**Intracellular metabolite changes in oncogene-induced versus uninduced mouse mammary organoids**

Mammary epithelial organoids from mice with doxycycline-inducible MYC and Neu (HER2) transgenes were either left uninduced or given doxycycline to switch on the oncogenes, which drives rapid, tumor-like proliferation. Intracellular central carbon metabolites were compared by targeted GC-MS. Doxycycline alone, in organoids from mice lacking the transactivator, was reported not to shift metabolism.

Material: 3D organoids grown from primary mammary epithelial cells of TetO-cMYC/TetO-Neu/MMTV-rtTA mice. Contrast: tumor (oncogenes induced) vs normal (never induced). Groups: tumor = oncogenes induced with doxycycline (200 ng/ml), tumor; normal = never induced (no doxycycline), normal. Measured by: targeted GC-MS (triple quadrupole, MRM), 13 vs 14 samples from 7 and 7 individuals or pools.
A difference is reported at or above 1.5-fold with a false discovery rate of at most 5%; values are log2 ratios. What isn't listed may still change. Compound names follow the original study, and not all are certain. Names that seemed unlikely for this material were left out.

Of 53 compounds compared, 10 were higher and 12 lower in “tumor” than in “normal”.

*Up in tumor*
- Uracil | +3.0, 13/13 agree
- Succinic acid | +1.9, 13/13 agree
- Proline | +1.6, 13/13 agree
- Histidine | +1.6, 13/13 agree
- Tryptophan | +1.1, 13/13 agree
- beta-Alanine | +1.0, 13/13 agree
- Ornithine | +0.8, 12/13 agree
- Tyrosine | +0.8, 13/13 agree
- Leucine | +0.8, 13/13 agree
- Isoleucine | +0.6, 13/13 agree

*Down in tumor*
- Glucose | -3.5, 13/13 agree
- myo-Inositol | -2.2, 13/13 agree
- Taurine | -1.9, 13/13 agree
- Glycerol | -1.6, 12/13 agree
- 2-Oxoglutaric acid | -1.5, 12/13 agree
- Palmitic acid | -1.2, 13/13 agree
- Glutamine | -1.2, 13/13 agree
- Spermidine | -1.0, 10/13 agree
- Serine | -0.9, 13/13 agree
- Stearic acid | -0.9, 13/13 agree
- Cadaverine | -0.8, 13/13 agree
- Cholesterol | -0.8, 13/13 agree

Intracellular glucose falls most sharply in induced organoids (11.3-fold), in line with the heightened glucose use expected of proliferating tumor cells. Myo-inositol, taurine and glycerol also fall. Uracil, succinic acid, proline and histidine rise, along with modest increases in ornithine, leucine and isoleucine. The 13–14 replicates per group are repeat samples from only 7 mice each.